TG 18:1_18:2_22:4

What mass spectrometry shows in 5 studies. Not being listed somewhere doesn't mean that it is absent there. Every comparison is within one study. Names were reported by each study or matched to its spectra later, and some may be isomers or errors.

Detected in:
• blood plasma (Mus musculus): 1 study
• colon (Mus musculus): 1 study
• heart (Mus musculus): 1 study
• liver (Mus musculus): 1 study
• liver (Sus scrofa): 1 study